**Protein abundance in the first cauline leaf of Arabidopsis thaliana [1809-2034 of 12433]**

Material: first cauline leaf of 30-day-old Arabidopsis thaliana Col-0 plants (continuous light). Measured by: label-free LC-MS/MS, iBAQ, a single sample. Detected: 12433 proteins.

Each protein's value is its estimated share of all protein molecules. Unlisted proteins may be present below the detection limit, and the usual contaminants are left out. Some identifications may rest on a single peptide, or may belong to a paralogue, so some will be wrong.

1809. DEGP5 (Protease Do-like 5, chloroplastic)	76 ppm
1810. MRS2-11 (Magnesium transporter MRS2-11, chloroplastic)	76 ppm
1811. UBP13 (Ubiquitin C-terminal hydrolase 13)	76 ppm
1812. PUR5 (Phosphoribosylformylglycinamidine cyclo-ligase, chloroplastic)	76 ppm
1813. SEC24A (Protein transport protein SEC24 A)	76 ppm
1814. RPL29 (Large ribosomal subunit protein uL29c)	76 ppm
1815. DRMH1 (Dormancy-associated protein homolog 1)	76 ppm
1816. FAX2 (Protein FATTY ACID EXPORT 2, chloroplastic)	76 ppm
1817. At1g72550 (Phenylalanine--tRNA ligase beta subunit, cytoplasmic)	76 ppm
1818. LTL1 (GDSL esterase/lipase LTL1)	76 ppm
1819. FAH (Fumarylacetoacetase)	76 ppm
1820. PRF5 (Profilin-5)	76 ppm
1821. At3g59980 ((thale cress) hypothetical protein)	75 ppm
1822. At1g12570 (At1g12570)	75 ppm
1823. PTAC5 (Protein disulfide isomerase pTAC5, chloroplastic)	75 ppm
1824. At4g23895 (AT4G23895 protein)	75 ppm
1825. CXXS1 (Thioredoxin-like protein CXXS1)	75 ppm
1826. At3g62360 (Uncharacterized protein At3g62360)	75 ppm
1827. At5g23890 (AT5G23890 protein)	75 ppm
1828. FLU (Protein FLUORESCENT IN BLUE LIGHT, chloroplastic)	75 ppm
1829. At4g02340 (soluble epoxide hydrolase)	75 ppm
1830. PDK ([Pyruvate dehydrogenase (acetyl-transferring)] kinase, mitochondrial)	75 ppm
1831. HISN1A (ATP phosphoribosyltransferase 1, chloroplastic)	75 ppm
1832. PAE3 (Pectin acetylesterase 3)	75 ppm
1833. At3g56290 (GATA-type transcription activator N-terminal domain-containing protein)	75 ppm
1834. MIC60 (MICOS complex subunit MIC60, mitochondrial)	75 ppm
1835. ndhA (NAD(P)H-quinone oxidoreductase subunit 1, chloroplastic)	75 ppm
1836. P4H4 (Probable prolyl 4-hydroxylase 4)	75 ppm
1837. At1g30630 (Coatomer subunit epsilon-1)	74 ppm
1838. ACD32.1	74 ppm
1839. AKR4C8 (Aldo-keto reductase family 4 member C8)	74 ppm
1840. RHM2 (Trifunctional UDP-glucose 4,6-dehydratase/UDP-4-keto-6-deoxy-D-glucose 3,5-epimerase/UDP-4-keto-L-rhamnose-reductase RHM2)	74 ppm
1841. At3g20680 ((thale cress) hypothetical protein)	74 ppm
1842. HCF101 (Fe-S cluster assembly factor HCF101, chloroplastic)	74 ppm
1843. MPK4 (Mitogen-activated protein kinase 4)	74 ppm
1844. At2g27290 (At2g27290)	74 ppm
1845. At1g06650 (1-aminocyclopropane-1-carboxylate oxidase homolog 3)	74 ppm
1846. UXS2 (UDP-glucuronic acid decarboxylase 2)	74 ppm
1847. JAL23 (Jacalin-related lectin 23)	74 ppm
1848. SEC31B (Protein transport protein SEC31 homolog B)	74 ppm
1849. SEC13A (Protein transport protein SEC13 homolog A)	74 ppm
1850. At2g45640 (Histone deacetylase complex subunit SAP18)	74 ppm
1851. EXL4 (Protein EXORDIUM-like 4)	74 ppm
1852. MRF3 (MA3 DOMAIN-CONTAINING TRANSLATION REGULATORY FACTOR 3)	73 ppm
1853. CLPP2 (ATP-dependent Clp protease proteolytic subunit 2, mitochondrial)	73 ppm
1854. SAG13 (Senescence-associated protein 13)	73 ppm
1855. PRS5 (Ribose-phosphate pyrophosphokinase 5, chloroplastic)	73 ppm
1856. At1g65270 (ER membrane protein complex subunit 10)	73 ppm
1857. NSP5 (Thiohydroximate-O-sulfate sulfur/sulfate-lyase (nitrile-forming) NSP5)	73 ppm
1858. RPS25E (Small ribosomal subunit protein eS25w)	73 ppm
1859. UBC30 (Ubiquitin-conjugating enzyme E2 30)	73 ppm
1860. At1g23440 ((thale cress) hypothetical protein)	73 ppm
1861. AT5G36210	73 ppm
1862. At5g61510 (Probable quinone oxidoreductase)	73 ppm
1863. At1g60420 (Probable nucleoredoxin 1)	73 ppm
1864. At1g33490 (E3 ubiquitin-protein ligase)	73 ppm
1865. At5g11560 (ER membrane protein complex subunit 1)	73 ppm
1866. LSMT-L ([Fructose-bisphosphate aldolase]-lysine N-methyltransferase, chloroplastic)	73 ppm
1867. UEV1D (Ubiquitin-conjugating enzyme E2 variant 1D)	72 ppm
1868. UMK3 (UMP-CMP kinase 3)	72 ppm
1869. At1g75680 (Endoglucanase 10)	72 ppm
1870. ERF1-2 (Eukaryotic peptide chain release factor subunit 1-2)	72 ppm
1871. At4g10320 (Isoleucine--tRNA ligase, cytoplasmic)	72 ppm
1872. HMGB2 (High mobility group B protein 2)	72 ppm
1873. GRXC1 (Glutaredoxin-C1)	72 ppm
1874. At1g04680 (Probable pectate lyase 1)	72 ppm
1875. NFS2 (Cysteine desulfurase 1, chloroplastic)	72 ppm
1876. At3g56130 (Lipoyl-binding domain-containing protein)	72 ppm
1877. At2g30170 (Probable protein phosphatase 2C 26)	72 ppm
1878. At3g07470 (DUF538 family protein)	72 ppm
1879. EXPA6 (Expansin-A6)	72 ppm
1880. ERD10 (Dehydrin ERD10)	71 ppm
1881. At5g66720 (Probable protein phosphatase 2C 80)	71 ppm
1882. TUBB9 (Tubulin beta-9 chain)	71 ppm
1883. At5g64380 (fructose-bisphosphatase)	71 ppm
1884. 4CLL7 (4-coumarate--CoA ligase-like 7)	71 ppm
1885. At4g32590 (2Fe-2S ferredoxin-type domain-containing protein)	71 ppm
1886. CYP71B28 (Cytochrome P450 71B28)	71 ppm
1887. TOC34 (Translocase of chloroplast 34, chloroplastic)	71 ppm
1888. ORP3C (Oxysterol-binding protein-related protein 3C)	71 ppm
1889. CWINV1 (Beta-fructofuranosidase, insoluble isoenzyme CWINV1)	71 ppm
1890. At4g01883 (Coenzyme Q-binding protein COQ10 START domain-containing protein)	71 ppm
1891. NDC1 (Alternative NAD(P)H-ubiquinone oxidoreductase C1, chloroplastic/mitochondrial)	71 ppm
1892. At5g10460 (At5g10460)	71 ppm
1893. ALY1 (THO complex subunit 4A)	71 ppm
1894. PDH-E1 BETA (Pyruvate dehydrogenase E1 component subunit beta-2, chloroplastic)	70 ppm
1895. At3g07460 (Transmembrane protein)	70 ppm
1896. ETFB (Electron transfer flavoprotein subunit beta, mitochondrial)	70 ppm
1897. UROS (Uroporphyrinogen-III synthase, chloroplastic)	70 ppm
1898. TRN1 (Transportin-1)	70 ppm
1899. RHD3 (Protein ROOT HAIR DEFECTIVE 3)	70 ppm
1900. THIC (Phosphomethylpyrimidine synthase, chloroplastic)	70 ppm
1901. At2g35820 (Uncharacterized protein At2g35820)	70 ppm
1902. At5g16010 (3-oxo-5-alpha-steroid 4-dehydrogenase family protein)	70 ppm
1903. At5g49555 (Pyridine nucleotide-disulfide oxidoreductase domain-containing protein 2)	70 ppm
1904. PSL5 (Probable glucan 1,3-alpha-glucosidase)	70 ppm
1905. TIC100 (Protein TIC 100)	70 ppm
1906. PRP19B (Pre-mRNA-processing factor 19 homolog 2)	70 ppm
1907. At3g15090 (AT3g15090/K15M2_24)	70 ppm
1908. PER52 (Peroxidase 52)	70 ppm
1909. MSRB1 (Peptide methionine sulfoxide reductase B1, chloroplastic)	70 ppm
1910. At1g74260 (Probable phosphoribosylformylglycinamidine synthase, chloroplastic/mitochondrial)	70 ppm
1911. At5g44320 (Eukaryotic translation initiation factor 3 subunit D)	70 ppm
1912. At3g15020 (Malate dehydrogenase 2, mitochondrial)	70 ppm
1913. U2AF35A (Splicing factor U2af small subunit A)	70 ppm
1914. At2g37500 (Arginine biosynthesis bifunctional protein ArgJ, chloroplastic)	70 ppm
1915. At1g29470 (Probable methyltransferase PMT24)	70 ppm
1916. FOLD4 (Bifunctional protein FolD 4, chloroplastic)	70 ppm
1917. At4g33500 (Probable protein phosphatase 2C 62)	70 ppm
1918. OPR1 (12-oxophytodienoate reductase 1)	70 ppm
1919. UVR8 (Ultraviolet-B receptor UVR8)	70 ppm
1920. TSB1 (Tryptophan synthase beta chain 1, chloroplastic)	70 ppm
1921. At3g53180 (Nodulin / glutamate-ammonia ligase-like protein)	70 ppm
1922. GYRA (DNA gyrase subunit A, chloroplastic/mitochondrial)	70 ppm
1923. At5g08650 (Translation factor GUF1 homolog, chloroplastic)	70 ppm
1924. ABCI8 (Iron-sulfur cluster assembly SufBD family protein ABCI8, chloroplastic)	70 ppm
1925. GSTF7 (Glutathione S-transferase F7)	70 ppm
1926. SSL5 (Protein STRICTOSIDINE SYNTHASE-LIKE 5)	70 ppm
1927. WHY1 (Single-stranded DNA-binding protein WHY1, chloroplastic)	70 ppm
1928. FYPP3 (Phytochrome-associated serine/threonine-protein phosphatase 3)	70 ppm
1929. CYP73A5 (Trans-cinnamate 4-monooxygenase)	69 ppm
1930. At1g09740 ((thale cress) hypothetical protein)	69 ppm
1931. AT5G65760	69 ppm
1932. At1g14640 (SWAP (Suppressor-of-White-APricot)/surp domain-containing protein)	69 ppm
1933. PDCB1 (PLASMODESMATA CALLOSE-BINDING PROTEIN 1)	69 ppm
1934. At5g57170 (L-dopachrome isomerase)	69 ppm
1935. PDF1B (Peptide deformylase 1B, chloroplastic/mitochondrial)	69 ppm
1936. SEOB (Protein SIEVE ELEMENT OCCLUSION B)	69 ppm
1937. At3g59840 (Allyl alcohol dehydrogenase-like protein)	69 ppm
1938. RACK1C (Small ribosomal subunit protein RACK1x)	69 ppm
1939. RHM1 (Trifunctional UDP-glucose 4,6-dehydratase/UDP-4-keto-6-deoxy-D-glucose 3,5-epimerase/UDP-4-keto-L-rhamnose-reductase RHM1)	69 ppm
1940. PP2AA1 (Serine/threonine-protein phosphatase 2A 65 kDa regulatory subunit A alpha isoform)	69 ppm
1941. At1g50380 (Prolyl endopeptidase)	69 ppm
1942. SAMC1 (S-adenosylmethionine carrier 1, chloroplastic/mitochondrial)	69 ppm
1943. RANGAP1 (RAN GTPase-activating protein 1)	69 ppm
1944. At4g38225 (Glycerol kinase)	69 ppm
1945. At4g39280 (Phenylalanine--tRNA ligase alpha subunit, cytoplasmic)	69 ppm
1946. G6PD1 (Glucose-6-phosphate 1-dehydrogenase 1, chloroplastic)	69 ppm
1947. At4g28706 (PfkB-like carbohydrate kinase family protein)	69 ppm
1948. HSP70-2 (Heat shock 70 kDa protein 2)	69 ppm
1949. SYP121 (Syntaxin-121)	69 ppm
1950. At1g04350 (1-aminocyclopropane-1-carboxylate oxidase homolog 6)	69 ppm
1951. PFP-ALPHA1 (Pyrophosphate--fructose 6-phosphate 1-phosphotransferase subunit alpha 1)	69 ppm
1952. BPA1 (Binding partner of ACD11 1)	68 ppm
1953. ALPHAC-AD (AP-2 complex subunit alpha-2)	68 ppm
1954. OVA1 (Methionine--tRNA ligase, chloroplastic/mitochondrial)	68 ppm
1955. At4g01700 (Glycoside hydrolase family 19 catalytic domain-containing protein)	68 ppm
1956. LIL3.2 (Light-harvesting complex-like protein 3 isotype 2, chloroplastic)	68 ppm
1957. At3g13860 (Chaperonin CPN60-like 2, mitochondrial)	68 ppm
1958. HAT (Zinc finger BED domain-containing protein DAYSLEEPER)	68 ppm
1959. At5g58800 (Probable NAD(P)H dehydrogenase (quinone) FQR1-like 3)	68 ppm
1960. PTC52 (Protochlorophyllide-dependent translocon component 52, chloroplastic)	68 ppm
1961. SPDSYN2 (Spermidine synthase 2)	68 ppm
1962. TAT (Tyrosine aminotransferase)	68 ppm
1963. At4g28400 (Probable protein phosphatase 2C 58)	68 ppm
1964. At5g66420 (AT5g66420/K1F13_7)	68 ppm
1965. GPX5 (Probable glutathione peroxidase 5)	68 ppm
1966. OVA7 (Serine--tRNA ligase, chloroplastic/mitochondrial)	68 ppm
1967. At3g62820 (Pectinesterase inhibitor domain-containing protein)	68 ppm
1968. At4g01130 (GDSL esterase/lipase At4g01130)	67 ppm
1969. OPR3 (12-oxophytodienoate reductase 3)	67 ppm
1970. EXPA5 (Expansin-A5)	67 ppm
1971. At4g29590 (S-adenosyl-L-methionine-dependent methyltransferases superfamily protein)	67 ppm
1972. PVA11 (Vesicle-associated protein 1-1)	67 ppm
1973. At2g24580 (Probable sarcosine oxidase)	67 ppm
1974. PPT1 (Phosphoenolpyruvate/phosphate translocator 1, chloroplastic)	67 ppm
1975. VHA-B2 (V-type proton ATPase subunit B2)	67 ppm
1976. FMOGS-OX3 (Flavin-containing monooxygenase FMO GS-OX3)	67 ppm
1977. TIC214 (Protein TIC 214)	67 ppm
1978. MKK1 (Mitogen-activated protein kinase kinase 1)	67 ppm
1979. TPL (Protein TOPLESS)	67 ppm
1980. ISA3 (Isoamylase 3, chloroplastic)	67 ppm
1981. CAO (Signal recognition particle 43 kDa protein, chloroplastic)	67 ppm
1982. SKD1 (Protein SUPPRESSOR OF K(+) TRANSPORT GROWTH DEFECT 1)	67 ppm
1983. SEC61G2	67 ppm
1984. SIRB (Sirohydrochlorin ferrochelatase, chloroplastic)	67 ppm
1985. CARK1 (Receptor-like cytoplasmic kinase 1)	67 ppm
1986. PVA12 (Vesicle-associated protein 1-2)	67 ppm
1987. PROC1 (Pyrroline-5-carboxylate reductase)	66 ppm
1988. PXM16 (Insulin-degrading enzyme-like 1, peroxisomal)	66 ppm
1989. At1g67360 (REF/SRPP-like protein At1g67360)	66 ppm
1990. ABCB28 (ABC transporter B family member 28)	66 ppm
1991. At5g51010 (Rubredoxin-like superfamily protein)	66 ppm
1992. At3g44330 (Nicalin)	66 ppm
1993. SBE2.1 (1,4-alpha-glucan-branching enzyme 2-1, chloroplastic/amyloplastic)	66 ppm
1994. ERD7 (Protein EARLY-RESPONSIVE TO DEHYDRATION 7, chloroplastic)	66 ppm
1995. At4g39150 (AT4g39150/T22F8_50)	66 ppm
1996. CYSD1 (Bifunctional L-3-cyanoalanine synthase/cysteine synthase D1)	66 ppm
1997. KIN14A (Kinesin-like protein KIN-14A)	66 ppm
1998. At3g02200 (Eukaryotic translation initiation factor 3 subunit M)	66 ppm
1999. At4g34950 (Uncharacterized protein)	66 ppm
2000. SCPL42 (Serine carboxypeptidase-like 42)	66 ppm
2001. PUR2 (Phosphoribosylamine--glycine ligase, chloroplastic)	66 ppm
2002. BIP1 (Heat shock 70 kDa protein BIP1)	66 ppm
2003. APK1 (Adenylyl-sulfate kinase 1, chloroplastic)	66 ppm
2004. FUC95A (Alpha-L-fucosidase 2)	66 ppm
2005. CYSD2 (Bifunctional L-3-cyanoalanine synthase/cysteine synthase D2)	65 ppm
2006. PLDDELTA (Phospholipase D delta)	65 ppm
2007. BGLU40 (Beta-glucosidase 40)	65 ppm
2008. TIF3H1 (Eukaryotic translation initiation factor 3 subunit H)	65 ppm
2009. At5g54750 (Trafficking protein particle complex subunit)	65 ppm
2010. EGY1 (Probable zinc metalloprotease EGY1, chloroplastic)	65 ppm
2011. AT4G10750	65 ppm
2012. ACA4 (Calcium-transporting ATPase 4, plasma membrane-type)	65 ppm
2013. BXL6 (Probable beta-D-xylosidase 6)	65 ppm
2014. BGLU42 (Beta-glucosidase 42)	65 ppm
2015. AT1G29250	65 ppm
2016. VTC4 (Inositol-phosphate phosphatase)	65 ppm
2017. At2g35450 (Uncharacterized protein At2g35450)	65 ppm
2018. CAD5 (Cinnamyl alcohol dehydrogenase 5)	65 ppm
2019. RPL17 (Large ribosomal subunit protein bL17c)	65 ppm
2020. At5g20060 (Alpha/beta-Hydrolases superfamily protein)	64 ppm
2021. CXE12 (Probable carboxylesterase 12)	64 ppm
2022. RSZ21 (Serine/arginine-rich splicing factor RSZ21)	64 ppm
2023. ASB2 (Anthranilate synthase beta subunit 2, chloroplastic)	64 ppm
2024. At5g59250 (D-xylose-proton symporter-like 3, chloroplastic)	64 ppm
2025. At3g60450 (Phosphoglycerate mutase family protein)	64 ppm
2026. At3g02770 (Putative 4-hydroxy-4-methyl-2-oxoglutarate aldolase 1)	64 ppm
2027. RLP51 (Receptor-like protein 51)	64 ppm
2028. At1g21900 (Transmembrane emp24 domain-containing protein p24delta5)	64 ppm
2029. PLR1 (Pyridoxal reductase, chloroplastic)	64 ppm
2030. RANBP1B (Ran-binding protein 1 homolog b)	64 ppm
2031. RPP3A (Large ribosomal subunit protein P3z)	64 ppm
2032. At1g76010 (Uncharacterized protein At1g76010)	64 ppm
2033. MAM3 (Methylthioalkylmalate synthase 3, chloroplastic)	64 ppm
2034. RPL35 (Large ribosomal subunit protein bL35c)	64 ppm